## Serum metabolites before chemotherapy in later responders versus non-responders with non-small cell lung cancer

Serum taken from non-small cell lung cancer patients before chemotherapy without immunotherapy was compared between patients who later responded to treatment and those who did not. Small molecules were profiled by untargeted hydrophilic-interaction liquid chromatography–mass spectrometry in negative ionization mode.

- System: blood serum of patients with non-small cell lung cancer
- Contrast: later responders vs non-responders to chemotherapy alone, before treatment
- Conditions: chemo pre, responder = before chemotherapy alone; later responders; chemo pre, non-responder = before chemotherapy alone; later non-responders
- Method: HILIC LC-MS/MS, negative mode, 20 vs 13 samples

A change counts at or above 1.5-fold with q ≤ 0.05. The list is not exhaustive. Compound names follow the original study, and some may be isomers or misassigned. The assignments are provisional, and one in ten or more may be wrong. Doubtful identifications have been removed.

Of 96 compounds tested, 1 was higher and none lower in “chemo pre, responder” than in “chemo pre, non-responder”.

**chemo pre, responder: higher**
gamma-CEHC: 1.7-fold, q=0.04.

gamma-CEHC is higher in later responders, but only modestly (1.7-fold). It is a breakdown product of gamma-tocopherol (vitamin E), so its level depends largely on diet and on differences between individuals. A modest difference like this does not point to a metabolic pathway.